# Isocitric acid

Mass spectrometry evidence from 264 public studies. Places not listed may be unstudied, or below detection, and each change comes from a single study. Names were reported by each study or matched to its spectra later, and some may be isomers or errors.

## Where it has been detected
  blood serum (Mus musculus) [20 studies]
  blood serum (Homo sapiens) [14 studies]
  blood plasma (Mus musculus) [11 studies]
  blood plasma (Homo sapiens) [10 studies]
  feces (Mus musculus) [7 studies]
  urine (Homo sapiens) [6 studies]
  feces (Homo sapiens) [5 studies]
  liver (Mus musculus) [5 studies]
  brain (Mus musculus) [4 studies]
  blood serum (Rattus norvegicus) [4 studies]
  cultured cells (Chlamydomonas reinhardtii) [3 studies]
  colon (Mus musculus) [3 studies]
  gastrocnemius muscle (Mus musculus) [3 studies]
  leaf (Nicotiana tabacum) [3 studies]
  cultured cells (Escherichia coli) [2 studies]
  U2OS cells (Homo sapiens) [2 studies]
  breast milk (Homo sapiens) [2 studies]
  placenta (Mus musculus) [2 studies]
  bone marrow-derived macrophages (Mus musculus) [2 studies]
  cecal contents (Mus musculus) [2 studies]
  colon contents (Mus musculus) [2 studies]
  heart (Mus musculus) [2 studies]
  kidney (Mus musculus) [2 studies]
  urine (Mus musculus) [2 studies]
  quadriceps muscle (Mus musculus) [2 studies]
  esophagus (Rattus norvegicus) [2 studies]
  feces (Rattus norvegicus) [2 studies]
  cultured cells (Saccharomyces cerevisiae) [2 studies]
  cultured cells (Salmonella enterica) [2 studies]
  intestinal contents (Acrossocheilus fasciatus) [1 study]
  leaf (Amaranthus caudatus) [1 study]
  leaf (Amaranthus cruentus) [1 study]
  leaf (Amaranthus hypochondriacus) [1 study]
  skin (Anas platyrhynchos) [1 study]
  hindgut (Apis mellifera) [1 study]
  root (Arabidopsis thaliana) [1 study]
  shoot (Arabidopsis thaliana) [1 study]
  seedling (Arabidopsis thaliana) [1 study]
  leaf (Arabidopsis thaliana) [1 study]
  aerial parts (Arabidopsis thaliana) [1 study]
  root (Arachis hypogaea) [1 study]
  polyp (Aurelia coerulea) [1 study]
  polyp (Aurelia coerulea with Bacillus paramycoides) [1 study]
  cultured cells (Auxenochlorella pyrenoidosa) [1 study]
  coelomic fluid (Azumapecten farreri) [1 study]
  cultured cells (Bacillus siamensis) [1 study]
  taproot (Beta vulgaris) [1 study]
  whole organism (Bombyx mori) [1 study]
  liver (Bos taurus) [1 study]
  mammary gland (Bos taurus) [1 study]
  leaf (Bougainvillea spectabilis) [1 study]
  leaf (Camellia sinensis) [1 study]
  cultured cells (Candida albicans) [1 study]
  cultured cells (Candida glabrata) [1 study]
  skeletal muscle (Capra hircus) [1 study]
  rumen fluid (Capra hircus) [1 study]
  pericarp (Capsicum annuum) [1 study]
  seed (Capsicum annuum) [1 study]
  placenta (Capsicum annuum) [1 study]
  calyx (Capsicum annuum) [1 study]
  fruit stalk (Capsicum annuum) [1 study]
  cultured cells (Chromochloris zofingiensis) [1 study]
  fruit pith (Citrus reticulata) [1 study]
  pistil (Clematis) [1 study]
  sperm (Crassostrea gigas) [1 study]
  whole plant (Cremastra appendiculata) [1 study]
  CHO cells (Cricetulus griseus) [1 study]
  needle (Cryptomeria fortunei) [1 study]
  leaf (Cucumis sativus) [1 study]
  root (Cucurbita pepo) [1 study]
  larva (Danio rerio) [1 study]
  mycelium (Diaporthe nobilis with Bacillus velezensis) [1 study]
  tuber (Dioscorea polystachya) [1 study]
  floral nectar (Eriobotrya japonica) [1 study]
  honey (Eriobotrya japonica) [1 study]
  root (Fragaria x ananassa) [1 study]
  mycelium (Fusarium oxysporum) [1 study]
  cecal contents (Gallus gallus) [1 study]
  trophozoites (Giardia duodenalis) [1 study]
  trophozoites (Giardia duodenalis with Giardia lamblia virus) [1 study]
  mycelium (Glomerella cingulata) [1 study]
  leaf (Glycine max) [1 study]
  root (Glycine max) [1 study]
  seed (Glycine max) [1 study]
  stem (Glycine max) [1 study]
  leaf (Glycine soja) [1 study]
  Ect1/E6E7 cells (Homo sapiens) [1 study]
  HEK293 cells (Homo sapiens) [1 study]
  T47D cells (Homo sapiens) [1 study]
  HCCLM3 cells (Homo sapiens) [1 study]
  HCT116 cells (Homo sapiens) [1 study]
  colostrum (Homo sapiens) [1 study]
  HK-2 cells (Homo sapiens) [1 study]
  engineered heart tissue (Homo sapiens) [1 study]
  dried blood spot (Homo sapiens) [1 study]
  diabetic foot ulcer (Homo sapiens with Staphylococcus aureus) [1 study]
  saliva (Homo sapiens) [1 study]
  tear fluid (Homo sapiens) [1 study]
  A549 cells (Homo sapiens) [1 study]
  A549 cells (Homo sapiens with Alphainfluenzavirus influenzae) [1 study]
  A2780/DDP cells (Homo sapiens) [1 study]
  iPSC-derived neurons (Homo sapiens) [1 study]
  PC-3M cells (Homo sapiens) [1 study]
  Calu-3 cells (Homo sapiens) [1 study]
  HEK293T cells (Homo sapiens) [1 study]
  embryonic stem cells (Homo sapiens) [1 study]
  SCC13 cells (Homo sapiens) [1 study]
  MCF-7 cells (Homo sapiens) [1 study]
  MDA-MB-231 cells (Homo sapiens) [1 study]
  activated T cells (Homo sapiens) [1 study]
  small cell lung cancer cells (Homo sapiens) [1 study]
  Lu-139 xenograft tumor (Homo sapiens with Mus musculus) [1 study]
  xenograft tumor (Homo sapiens with Mus musculus) [1 study]
  glioblastoma xenograft (Homo sapiens with Mus musculus) [1 study]
  nasal mucus (Homo sapiens) [1 study]
  Panc 10.05 cells (Homo sapiens) [1 study]
  shoot (Lavandula angustifolia) [1 study]
  bud (Lycium barbarum) [1 study]
  hemolymph (Macrobrachium rosenbergii) [1 study]
  fruit flesh (Malus domestica) [1 study]
  root (Medicago sativa) [1 study]
  intestinal contents (Mus musculus) [1 study]
  enthesis interstitial fluid (Mus musculus) [1 study]
  testis (Mus musculus) [1 study]
  heart left ventricle (Mus musculus) [1 study]
  mammary tumor (Mus musculus) [1 study]
  frontal lobe (Mus musculus) [1 study]
  KPC cells (Mus musculus) [1 study]
  colonic contents (Mus musculus) [1 study]
  skeletal muscle (Mus musculus) [1 study]
  prostate (Mus musculus) [1 study]
  Th1 cells (Mus musculus) [1 study]
  embryonic fibroblasts (Mus musculus) [1 study]
  renal cortex (Mus musculus) [1 study]
  renal medulla (Mus musculus) [1 study]
  striatum (Mus musculus) [1 study]
  hippocampus (Mus musculus) [1 study]
  bone marrow stromal cells (Mus musculus) [1 study]
  longissimus dorsi muscle (Oryctolagus cuniculus) [1 study]
  seed (Oryza sativa) [1 study]
  leaf (Osmanthus fragrans) [1 study]
  longissimus dorsi muscle (Ovis aries) [1 study]
  rhizome (Paris fargesii) [1 study]
  rhizome (Paris forrestii) [1 study]
  rhizome (Paris polyphylla) [1 study]
  rhizome (Paris polyphylla var. yunnanensis) [1 study]
  cultured cells (Pasteurella multocida) [1 study]
  mycelium (Penicillium italicum) [1 study]
  hemolymph (Plagiodera versicolora) [1 study]
  leaf (Plantago lanceolata) [1 study]
  phloem (Populus tremula) [1 study]
  cambium (Populus tremula) [1 study]
  expanding xylem (Populus tremula) [1 study]
  mature xylem (Populus tremula) [1 study]
  root (Populus tremula × Populus tremuloides) [1 study]
  kidney (Rattus norvegicus) [1 study]
  myocardium (Rattus norvegicus) [1 study]
  urine (Rattus norvegicus) [1 study]
  INS-1 cells (Rattus norvegicus) [1 study]
  NRK-49F cells (Rattus norvegicus) [1 study]
  shoot (Secale cereale) [1 study]
  midgut (Sesamia inferens) [1 study]
  liver (Silurus meridionalis) [1 study]
  leaf (Solanum lycopersicum) [1 study]
  root tip (Solanum lycopersicum) [1 study]
  fruit (Solanum lycopersicum) [1 study]
  ovary (Solanum lycopersicum) [1 study]
  leaf (Solanum tuberosum) [1 study]
  shoot (Solanum tuberosum) [1 study]
  tuber (Solanum tuberosum) [1 study]
  embryo (Strongylocentrotus purpuratus) [1 study]
  feces (Sus scrofa) [1 study]
  biceps femoris muscle (Sus scrofa) [1 study]
  jejunum (Sus scrofa) [1 study]
  liver (Sus scrofa) [1 study]
  heart (Sus scrofa) [1 study]
  immature Sertoli cells (Sus scrofa) [1 study]
  ileum (Sus scrofa) [1 study]
  fruiting body (Tremella fuciformis) [1 study]
  leaf (Triticum aestivum) [1 study]
  cane (Vitis vinifera) [1 study]
  leaf (Vitis vinifera) [1 study]
  leaf (Zea mays) [1 study]
  compost (microbial community) [1 study]
  forest soil (microbial community) [1 study]
  compost (microbial community with Agaricus bisporus) [1 study]

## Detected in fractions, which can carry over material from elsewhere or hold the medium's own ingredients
  leaf surface, surface wash (Arabidopsis thaliana) [1 study]
  cultured cells, culture medium (Aspergillus fumigatus) [1 study]
  cultured cells, culture medium (Bacillus sp. HC-1) [1 study]
  flower, culture medium (Dendrobium officinale) [1 study]
  cultured cells, culture medium (Enterococcus faecium) [1 study]
  blood plasma, extracellular vesicles (Homo sapiens) [1 study]
  PANC-1 cells, culture medium (Homo sapiens) [1 study]
  Caco-2 cells, culture medium (Homo sapiens) [1 study]
  cultured cells, culture medium (Leucobacter sp. HA-1 with Bacillus sp. HC-1) [1 study]
  cultured cells, culture medium (Leucobacter sp. HA-1 with Gordonia sp. HAEJ-1) [1 study]
  cultured cells, culture medium (Limosilactobacillus fermentum) [1 study]
  cultured cells, culture medium (Rhizopus microsporus) [1 study]

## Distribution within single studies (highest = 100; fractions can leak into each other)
  Capsicum annuum: fruit stalk 100, pericarp 44, placenta 33, calyx 30, down to seed 10

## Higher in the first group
  culture supernatant of 1/10 LB medium supplemented with Bacillus sp. HC-1 cell-lysate supernatant; Leucobacter sp. HA-1 grown vs uninoculated, in medium with Bacillus sp. HC-1 lysate: 3.2-fold (n=3)
  culture supernatant of 1/10 LB medium supplemented with Gordonia sp. HAEJ-1 cell-lysate supernatant; Leucobacter sp. HA-1 grown vs uninoculated, in medium with Gordonia sp. HAEJ-1 lysate: 3.7-fold (n=3)
  Candida glabrata cells cultured in DMEM for 3 h; ASN2 deletion vs wild type: 2.5-fold (n=6)
  embryos of developing Juglans mandshurica fruit; 50 vs 30 days after pollination: 3.2-fold (n=3)
  lower esophagus of male Wistar rats; quercetin (100 mg/kg, 14 days) vs saline, both with reflux esophagitis: 2.4-fold (n=6)
  human feces; inflammatory bowel disease vs healthy controls: 12-fold (n=43)
  mature unmilled grains of Asian rice (Oryza sativa) varieties; black rice varieties vs brown rice varieties: quantified only in black rice (n=4)
  mature unmilled grains of Asian rice (Oryza sativa) varieties; red rice varieties vs brown rice varieties: quantified only in red rice (n=4)
  mature unmilled grains of Asian rice (Oryza sativa) varieties; black rice varieties vs red rice varieties: 14-fold (n=24)
  leaves of 2-month-old greenhouse-grown Amaranthus caudatus plants; cultivar Emerald Tassels vs Coral Fountain: 2.5-fold (n=3)
  subcutaneous xenograft tumors of human Lu-139 small cell lung cancer cells in NOG mice; GNE-617 vs untreated, both on niacin-free diet: 6.1-fold (n=4)
  shoots of 4-week-old soil-grown Arabidopsis thaliana plants; 6 days of water withholding vs well watered, wild type: 2.5-fold (n=5)
  tubers of 'Tiegun' yam (Dioscorea polystachya); 180 vs 90 days after planting: 1.7-fold (n=6)
  Lu-139 small cell lung carcinoma xenograft tumours grown subcutaneously in NOG mice; GNE-617 (collected day 5) vs no inhibitor, both on niacin-free diet: 27-fold (n=5)
  Lu-139 small cell lung carcinoma xenograft tumours grown subcutaneously in NOG mice; GNE-617 (collected day 7) vs no inhibitor, both on niacin-free diet: 13-fold (n=5)

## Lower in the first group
  human T cells expanded in culture from peripheral blood mononuclear cells after anti-CD3/CD28 activation; 10 mM lactic acid vs control medium (12 days): 1.6-fold (n=4)
  blood serum of adult female C57BL/6 mice; 100 g/kg wheat germ extract diet vs control diet (12 weeks): 1.8-fold (n=8)
  colon tissue of male C57BL/6 mice; DSS-induced colitis vs healthy control: 4.1-fold (n=6)
  Chlamydomonas reinhardtii cells; 14-day nutrient starvation vs 24 h growth, wild type: 1.8-fold (n=5)
  cells of the clinical Escherichia coli isolate MS14386; pooled human serum vs RPMI medium (2 h): 2.6-fold (n=6)
  cell-wall deficient Chlamydomonas reinhardtii CC-400 cw15 cells grown in light in TAP medium; nitrogen deprivation 12 h vs 0 h: 2.4-fold (n=3)
  Candida albicans SC5314-derived cells grown in YNB + 2% glucose for 12 h; ATP16 deletion vs wild type: 3.9-fold (n=6)
  Candida albicans SC5314-derived cells grown in YNB + 2% glucose for 12 h; ATP16 deletion vs ATP16-complemented strain: 3-fold (n=6)
  embryos of developing Juglans mandshurica fruit; 70 vs 30 days after pollination: 5.6-fold (n=3)
  embryos of developing Juglans mandshurica fruit; 90 vs 30 days after pollination: 45-fold (n=3)
  colonic feces of Sprague-Dawley rats; podophyllotoxin vs control: 8-fold (n=7)
  mature loquat (Eriobotrya japonica) honey made by honey bees vs floral nectar of loquat (Eriobotrya japonica); loquat honey vs loquat nectar: 7.5-fold (n=3)
  mature rosette leaves of 35-day-old Arabidopsis thaliana Col-0 plants grown in short days; enolase (los2) mutant vs wild type: 15-fold (n=6)
  human PC-3M prostate cancer cells; KMT9α siRNA knockdown vs control siRNA (72 h): 2.9-fold (n=6)
  developing grains of Oryza sativa japonica cv. Nipponbare; 14 vs 7 days after flowering, cv. Nipponbare: 2.8-fold (n=3)
  whole 11-day-old Arabidopsis thaliana seedlings grown on agar plates; arr1,10,12 triple mutant vs wild type, both 200 mM NaCl for 24 h: 1.7-fold (n=3)
  urine (spot and 24-h) of adults in an inpatient feeding trial; ultra-processed diet vs unprocessed diet (2 weeks each, crossover): 1.5-fold (n=20)

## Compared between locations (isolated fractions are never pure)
  Capsicum annuum; stipe vs calyx: 3-fold higher (n=3)
  Mus musculus; induced renal tubular epithelial cells vs the embryonic fibroblasts they were reprogrammed from, both untreated: 23-fold higher (n=3)
  Capsicum annuum; seed vs pericarp: 4.5-fold lower (n=3)